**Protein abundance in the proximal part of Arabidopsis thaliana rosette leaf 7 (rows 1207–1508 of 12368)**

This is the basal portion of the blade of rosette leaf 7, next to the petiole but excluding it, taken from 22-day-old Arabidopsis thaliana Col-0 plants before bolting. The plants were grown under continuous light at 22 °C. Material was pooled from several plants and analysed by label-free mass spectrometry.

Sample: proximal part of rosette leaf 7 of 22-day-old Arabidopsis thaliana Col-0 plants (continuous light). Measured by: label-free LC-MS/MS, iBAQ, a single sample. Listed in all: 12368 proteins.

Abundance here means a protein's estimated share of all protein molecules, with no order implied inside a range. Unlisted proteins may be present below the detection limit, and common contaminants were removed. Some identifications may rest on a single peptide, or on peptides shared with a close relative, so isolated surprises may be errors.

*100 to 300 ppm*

| symbol | description |
| --- | --- |
| ABCE2 | ABC transporter E family member 2 |
| ACX3 | Acyl-coenzyme A oxidase 3, peroxisomal |
| ADK2 | Adenosine kinase 2 |
| ADNT1 | Mitochondrial adenine nucleotide transporter ADNT1 |
| AGAL1 | Alpha-galactosidase 1 |
| AKHSDH1 | Bifunctional aspartokinase/homoserine dehydrogenase 1, chloroplastic |
| ALATS | Alanine--tRNA ligase |
| ALDH10A9 | Aminoaldehyde dehydrogenase ALDH10A9, peroxisomal |
| ALDH12A1 | Delta-1-pyrroline-5-carboxylate dehydrogenase 12A1, mitochondrial |
| ALDH7B4 | Aldehyde dehydrogenase family 7 member B4 |
| AOC1 | Allene oxide cyclase 1, chloroplastic |
| APP2 | Aminopeptidase P2 |
| APT1 | Adenine phosphoribosyltransferase 1, chloroplastic |
| ASE2 | Amidophosphoribosyltransferase 2, chloroplastic |
| ASP3 | Aspartate aminotransferase 3, chloroplastic |
| AT1G03220 |  |
| At1g13930 | Nodulin-related protein 2 |
| At1g18070 | T10F20.8 protein |
| At1g21440 | At1g21440 |
| At1g21680 | DPP6 N-terminal domain-like protein |
| At1g29470 | Probable methyltransferase PMT24 |
| At1g30910 | MOSC domain-containing protein |
| At1g42960 | Inner membrane localized protein |
| At1g52360 | Coatomer subunit beta'-2 |
| At1g54690 | Probable histone H2AXb |
| At1g55450 | S-adenosyl-L-methionine-dependent methyltransferases superfamily protein |
| At1g58270 | Expressed protein |
| At1g60420 | Probable nucleoredoxin 1 |
| At1g64710 | Alcohol dehydrogenase-like 4 |
| At1g73230 | Nascent polypeptide-associated complex subunit beta |
| At1g77710 | Ubiquitin-fold modifier 1 |
| AT2G04039 |  |
| At2g04520 | Eukaryotic translation initiation factor 4C |
| At2g17695 | UPF0548 protein At2g17695 |
| At2g35810 | Ureidoglycolate hydrolase |
| At2g40660 | Nucleic acid-binding, OB-fold-like protein |
| At2g44210 | At2g44210/F4I1.2 |
| At3g03100 | Probable NADH dehydrogenase [ubiquinone] 1 alpha subcomplex subunit 12 |
| At3g07230 | Wound-induced basic protein |
| At3g07460 | Transmembrane protein |
| At3g07470 | DUF538 family protein |
| At3g12345 | (thale cress) hypothetical protein |
| At3g16850 | Pectin lyase-like superfamily protein |
| At3g17940 | Aldose 1-epimerase |
| At3g22850 | (thale cress) hypothetical protein |
| At3g23300 | Probable methyltransferase PMT1 |
| AT3G23570 |  |
| AT3G23700 |  |
| AT3G48720 |  |
| At3g51660 | LS1-like protein |
| At3g56130 | Lipoyl-binding domain-containing protein |
| At3g57050 | Cystathionine beta-lyase, chloroplastic |
| AT3G59870 |  |
| At4g18030 | Probable methyltransferase PMT14 |
| At4g22670 | FAM10 family protein At4g22670 |
| At4g29670 | Thioredoxin-like 2-2, chloroplastic |
| At4g36195 | Prolyl carboxypeptidase like protein |
| At5g02940 | Putative ion channel POLLUX-like 1 |
| AT5G08540 |  |
| At5g08650 | Translation factor GUF1 homolog, chloroplastic |
| At5g10920 | Argininosuccinate lyase, chloroplastic |
| At5g13030 | Selenoprotein O |
| At5g14590 | Isocitrate dehydrogenase [NADP], chloroplastic/mitochondrial |
| At5g15320 | ATP synthase E chain |
| At5g16120 | Serine aminopeptidase S33 domain-containing protein |
| AT5G16660 |  |
| At5g17530 | phosphoglucomutase (alpha-D-glucose-1,6-bisphosphate-dependent) |
| At5g19440 | NAD-dependent epimerase/dehydratase domain-containing protein |
| At5g38520 | AB hydrolase-1 domain-containing protein |
| AT5G42070 |  |
| At5g45170 | Haloacid dehalogenase-like hydrolase (HAD) superfamily protein |
| At5g48220 | indole-3-glycerol-phosphate synthase |
| At5g57040 | VOC domain-containing protein |
| At5g65840 | Thioredoxin superfamily protein |
| ATHX | Thioredoxin X, chloroplastic |
| BETAB-AD | Beta-adaptin-like protein B |
| BOLA4 | Protein BOLA4, chloroplastic/mitochondrial |
| CAD5 | Cinnamyl alcohol dehydrogenase 5 |
| CAO | Signal recognition particle 43 kDa protein, chloroplastic |
| CATHB3 | Cathepsin B-like protease 3 |
| CBSX2 | CBS domain-containing protein CBSX2, chloroplastic |
| CCD4 | Probable carotenoid cleavage dioxygenase 4, chloroplastic |
| CCT5 | T-complex protein 1 subunit epsilon |
| CER2 | Protein ECERIFERUM 2 |
| CHLG | Chlorophyll synthase, chloroplastic |
| CLPR4 | ATP-dependent Clp protease proteolytic subunit-related protein 4, chloroplastic |
| CML27 | Probable calcium-binding protein CML27 |
| COX15 | Heme A synthase COX15 |
| CSE | Caffeoylshikimate esterase |
| CURT1C | Protein CURVATURE THYLAKOID 1C, chloroplastic |
| CYC1-1 | Cytochrome c1 1, heme protein, mitochondrial |
| CYP26-2 | Peptidyl-prolyl cis-trans isomerase CYP26-2, chloroplastic |
| CYTC-1 | Cytochrome c-1 |
| DAPB1 | 4-hydroxy-tetrahydrodipicolinate reductase 1, chloroplastic |
| DEGP8 | Protease Do-like 8, chloroplastic |
| DJ1D | Protein DJ-1 homolog D |
| DRP1A | Phragmoplastin DRP1A |
| DRT101 | Phosphoacetylglucosamine mutase |
| DRT102 | DNA damage-repair/toleration protein DRT102 |
| EMB1027 | Arginine--tRNA ligase, chloroplastic/mitochondrial |
| ERD15 | Protein EARLY RESPONSIVE TO DEHYDRATION 15 |
| FAH | Fumarylacetoacetase |
| FAMT | Farnesoic acid carboxyl-O-methyltransferase |
| FAP1 | Fatty-acid-binding protein 1 |
| FAX2 | Protein FATTY ACID EXPORT 2, chloroplastic |
| FBP1 | Folate-binding protein 1 |
| FKBP19 | Peptidyl-prolyl cis-trans isomerase FKBP19, chloroplastic |
| FKBP62 | Peptidyl-prolyl cis-trans isomerase FKBP62 |
| FLA1 | Fasciclin-like arabinogalactan protein 1 |
| FLA9 | Fasciclin-like arabinogalactan protein 9 |
| GAMMACA3 | Gamma carbonic anhydrase 3, mitochondrial |
| GLPK | Glycerol kinase |
| GLY3 | Persulfide dioxygenase ETHE1 homolog, mitochondrial |
| GLYR2 | Glyoxylate/succinic semialdehyde reductase 2, chloroplastic |
| GPX5 | Probable glutathione peroxidase 5 |
| GSDA | Guanosine deaminase |
| GSTF7 | Glutathione S-transferase F7 |
| GSTL2 | Glutathione S-transferase L2, chloroplastic |
| GWD3 | Phosphoglucan, water dikinase, chloroplastic |
| HACL | 2-hydroxyacyl-CoA lyase |
| HIPL2 | HIPL2 protein |
| HISN8 | Histidinol dehydrogenase, chloroplastic |
| HSK | Homoserine kinase |
| HSP70-10 | Heat shock 70 kDa protein 10, mitochondrial |
| HSP70-9 | Heat shock 70 kDa protein 9, mitochondrial |
| IMPA2 | Importin subunit alpha-2 |
| IPS1 | Inositol-3-phosphate synthase isozyme 1 |
| ISS1 | Aromatic aminotransferase ISS1 |
| KCR1 | Very-long-chain 3-oxoacyl-CoA reductase 1 |
| KDSA1 | 2-dehydro-3-deoxyphosphooctonate aldolase 1 |
| LIL3.2 | Light-harvesting complex-like protein 3 isotype 2, chloroplastic |
| LTL1 | GDSL esterase/lipase LTL1 |
| LTPG13 | Non-specific lipid transfer protein GPI-anchored 13 |
| MFP1 | MAR-binding filament-like protein 1 |
| MLP43 | MLP-like protein 43 |
| MPK3 | Mitogen-activated protein kinase 3 |
| MRSA2 | Peptide methionine sulfoxide reductase A2 |
| NAGK | Acetylglutamate kinase, chloroplastic |
| ndhJ | NAD(P)H-quinone oxidoreductase subunit J, chloroplastic |
| ndhN | NAD(P)H-quinone oxidoreductase subunit N, chloroplastic |
| NIFU1 | NifU-like protein 1, chloroplastic |
| NMT2 | Phosphoethanolamine N-methyltransferase 2 |
| NMT3 | Phosphoethanolamine N-methyltransferase 3 |
| NQR | NADPH:quinone oxidoreductase |
| NUDT7 | Nudix hydrolase 7 |
| OPR1 | 12-oxophytodienoate reductase 1 |
| OPR3 | 12-oxophytodienoate reductase 3 |
| OTC | Ornithine transcarbamylase, chloroplastic |
| OXP1 | 5-oxoprolinase 1 |
| PAE11 | Pectin acetylesterase 11 |
| PAF1 | Proteasome subunit alpha type-1-A |
| PAI1 | N-(5'-phosphoribosyl)anthranilate isomerase 1, chloroplastic |
| PAP1 | Probable plastid-lipid-associated protein 1, chloroplastic |
| PATL4 | Patellin-4 |
| PDF2.2 | Defensin-like protein 2 |
| PEX11D | Peroxisomal membrane protein 11D |
| PFP-ALPHA2 | Pyrophosphate--fructose 6-phosphate 1-phosphotransferase subunit alpha 2 |
| PHB1 | Prohibitin-1, mitochondrial |
| PHB6 | Prohibitin-6, mitochondrial |
| PHOT1 | Phototropin-1 |
| PIN1 | Peptidyl-prolyl cis-trans isomerase Pin1 |
| PKP2 | Plastidial pyruvate kinase 2 |
| PNP1 | Polyribonucleotide nucleotidyltransferase 1, chloroplastic |
| PNSB5 | Photosynthetic NDH subunit of subcomplex B 5, chloroplastic |
| PPD3 | PsbP domain-containing protein 3, chloroplastic |
| PPH1 | Protein phosphatase 2C 57 |
| PRFB1 | Peptide chain release factor PrfB1, chloroplastic |
| PRS4 | Ribose-phosphate pyrophosphokinase 4 |
| PSRP6 | Large ribosomal subunit protein cL38 |
| PYR4 | Dihydroorotase, mitochondrial |
| QCR7-1 | Cytochrome b-c1 complex subunit 7-1, mitochondrial |
| RABD2B | Ras-related protein RABD2b |
| RBG8 | Glycine-rich RNA-binding protein 8 |
| RBP45C | Polyadenylate-binding protein RBP45C |
| RD21B | Probable cysteine protease RD21B |
| RHD3 | Protein ROOT HAIR DEFECTIVE 3 |
| RHM1 | Trifunctional UDP-glucose 4,6-dehydratase/UDP-4-keto-6-deoxy-D-glucose 3,5-epimerase/UDP-4-keto-L-rhamnose-reductase RHM1 |
| RHM2 | Trifunctional UDP-glucose 4,6-dehydratase/UDP-4-keto-6-deoxy-D-glucose 3,5-epimerase/UDP-4-keto-L-rhamnose-reductase RHM2 |
| RICE1 | Protein RISC-INTERACTING CLEARING 3'-5' EXORIBONUCLEASE 1 |
| ROS1 | DNA glycosylase/AP lyase ROS1 |
| RPL13D | Large ribosomal subunit protein eL13x |
| RPL14A | Large ribosomal subunit protein eL14z |
| RPL17 | Large ribosomal subunit protein bL17c |
| RPL19A | Large ribosomal subunit protein eL19x |
| RPL19C | Large ribosomal subunit protein eL19y |
| rpl20 | Large ribosomal subunit protein bL20c |
| RPL27C | Large ribosomal subunit protein eL27x |
| RPL29 | Large ribosomal subunit protein uL29c |
| RPL31B | Large ribosomal subunit protein eL31y |
| RPL32B | Large ribosomal subunit protein eL32y |
| RPL36A | Large ribosomal subunit protein eL36z |
| RPL7C | Large ribosomal subunit protein uL30x |
| RPN10 | 26S proteasome non-ATPase regulatory subunit 4 homolog |
| rpoA | DNA-directed RNA polymerase subunit alpha |
| RPP2B | Large ribosomal subunit protein P2y |
| RPS12C | Small ribosomal subunit protein eS12y |
| RPS14A | Small ribosomal subunit protein uS11z |
| RPS20 | Small ribosomal subunit protein bS20c |
| RPS25E | Small ribosomal subunit protein eS25w |
| RPS31 | Small ribosomal subunit protein bTHXc |
| RTNLB3 | Reticulon-like protein B3 |
| SBE2.2 | 1,4-alpha-glucan-branching enzyme 2-2, chloroplastic/amyloplastic |
| SBP1 | Selenium-binding protein 1 |
| SCP2 | Sterol carrier protein 2 |
| SCPL8 | Serine carboxypeptidase-like 8 |
| SDF2 | Stromal cell-derived factor 2-like protein |
| SDH2-1 | Succinate dehydrogenase [ubiquinone] iron-sulfur subunit 1, mitochondrial |
| SDH6 | Succinate dehydrogenase subunit 6, mitochondrial |
| SFR2 | Galactolipid galactosyltransferase SFR2, chloroplastic |
| SGT1B | Protein SGT1 homolog B |
| sks4 |  |
| SMT2 | 24-methylenesterol C-methyltransferase 2 |
| SOQ1 | Protein SUPPRESSOR OF QUENCHING 1, chloroplastic |
| SSU2 | 3-isopropylmalate dehydratase small subunit 2 |
| SUS1 | Sucrose synthase 1 |
| THRRS | Threonine--tRNA ligase, mitochondrial 1 |
| TIF3A1 | Eukaryotic translation initiation factor 3 subunit A |
| TIF3C1 | Eukaryotic translation initiation factor 3 subunit C |
| TIF3E1 | Eukaryotic translation initiation factor 3 subunit E |
| TIM22-2 | Chloroplastic import inner membrane translocase subunit TIM22-2 |
| TIP2-2 | Probable aquaporin TIP2-2 |
| TL20.3 | Thylakoid lumenal protein TL20.3, chloroplastic |
| TMN12 | Transmembrane 9 superfamily member 12 |
| TMN9 | Transmembrane 9 superfamily member 9 |
| TOC159 | Translocase of chloroplast 159, chloroplastic |
| TSA1 | Tryptophan synthase alpha chain, chloroplastic |
| UBA1 | Ubiquitin-activating enzyme E1 1 |
| UBC4 | Ubiquitin-conjugating enzyme E2 4 |
| UBP1C | Oligouridylate-binding protein 1C |
| UMK3 | UMP-CMP kinase 3 |
| UP3 | Stress-response A/B barrel domain-containing protein UP3 |
| UREG | Urease accessory protein G |
| VEP1 | 3-oxo-Delta(4,5)-steroid 5-beta-reductase |
| VHA-F | V-type proton ATPase subunit F |

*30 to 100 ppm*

| gene name | protein |
| --- | --- |
| AHA11 | ATPase 11, plasma membrane-type |
| At1g11930 | Pyridoxal phosphate homeostasis protein |
| AT1G29250 |  |
| At1g31160 | HINT 2 |
| At1g33600 | Leucine-rich repeat (LRR) family protein |
| At1g66100 | Probable thionin-2.4 |
| At1g74260 | Probable phosphoribosylformylglycinamidine synthase, chloroplastic/mitochondrial |
| At2g27730 | Uncharacterized protein At2g27730, mitochondrial |
| At3g07010 | Probable pectate lyase 8 |
| AT3G07480 |  |
| At3g12260 | NADH dehydrogenase [ubiquinone] 1 alpha subcomplex subunit 6 |
| At3g17930 | DAC |
| At3g22845 | Transmembrane emp24 domain-containing protein p24beta3 |
| At3g56290 | GATA-type transcription activator N-terminal domain-containing protein |
| At4g00585 | Transmembrane protein |
| At4g15545 | Uncharacterized protein At4g15545 |
| At4g17830 | Acetylornithine deacetylase |
| At4g33360 | Uncharacterized protein At4g33360 |
| At5g05670 | Signal recognition particle receptor subunit beta |
| At5g09550 | Guanosine nucleotide diphosphate dissociation inhibitor At5g09550 |
| At5g26710 | Glutamate--tRNA ligase, cytoplasmic |
| At5g47840 | Adenylate kinase 2, chloroplastic |
| At5g66720 | Probable protein phosphatase 2C 80 |
| BCCP1 | Biotin carboxyl carrier protein of acetyl-CoA carboxylase 1, chloroplastic |
| BGAL1 | Beta-galactosidase 1 |
| CCT6B | T-complex protein 1 subunit zeta 2 |
| CLB | Calcium-dependent lipid-binding protein |
| CPFTSY | Cell division protein FtsY homolog, chloroplastic |
| CXE12 | Probable carboxylesterase 12 |
| CYP19-4 | Peptidyl-prolyl cis-trans isomerase CYP19-4 |
| CYS1 | Cysteine proteinase inhibitor 1 |
| DPE1 | 4-alpha-glucanotransferase DPE1, chloroplastic/amyloplastic |
| EMB2761 | Threonine--tRNA ligase, chloroplastic/mitochondrial 2 |
| ENODL17 | Early nodulin-like protein 17 |
| ERD10 | Dehydrin ERD10 |
| EXPA4 | Expansin-A4 |
| GPX6 | Probable phospholipid hydroperoxide glutathione peroxidase 6, mitochondrial |
| KAT5 | 3-ketoacyl-CoA thiolase 5, peroxisomal |
| KEA1 | K(+) efflux antiporter 1, chloroplastic |
| MMT1 | Methionine S-methyltransferase |
| ndhA | NAD(P)H-quinone oxidoreductase subunit 1, chloroplastic |
| OST1A | Dolichyl-diphosphooligosaccharide--protein glycosyltransferase subunit 1A |
| OST1B | Dolichyl-diphosphooligosaccharide--protein glycosyltransferase subunit 1B |
| OVA3 | Glutamate--tRNA ligase, chloroplastic/mitochondrial |
| OVA7 | Serine--tRNA ligase, chloroplastic/mitochondrial |
| PDF1B | Peptide deformylase 1B, chloroplastic/mitochondrial |
| PDIL2-3 | Protein disulfide-isomerase 2-3 |
| PFP-ALPHA1 | Pyrophosphate--fructose 6-phosphate 1-phosphotransferase subunit alpha 1 |
| PHB2 | Prohibitin-2, mitochondrial |
| PNSL3 | Photosynthetic NDH subunit of lumenal location 3, chloroplastic |
| PP2A8 | Protein PHLOEM PROTEIN 2-LIKE A8 |
| RBG5 | Glycine-rich RNA-binding protein 5, mitochondrial |
| RFNR1 | Ferredoxin--NADP reductase, root isozyme 1, chloroplastic |
| RPS10B | Small ribosomal subunit protein eS10y |
| SDH5 | Succinate dehydrogenase subunit 5, mitochondrial |
| SHM3 | Serine hydroxymethyltransferase 3, chloroplastic |
| SPS1 | Sucrose-phosphate synthase 1 |
| SUMO1 | Small ubiquitin-related modifier 1 |
| THIC | Phosphomethylpyrimidine synthase, chloroplastic |
| TIF4A-2 | Eukaryotic initiation factor 4A-2 |
| TMN1 | Transmembrane 9 superfamily member 1 |
| TOM40-1 | Mitochondrial import receptor subunit TOM40-1 |
| TPR4 |  |
| TRX5 | Thioredoxin H5 |
| UGT72B1 | UDP-glycosyltransferase 72B1 |
| VSR4 | Vacuolar-sorting receptor 4 |
| VTC4 | Inositol-phosphate phosphatase |
| ycf3 | Photosystem I assembly protein Ycf3 |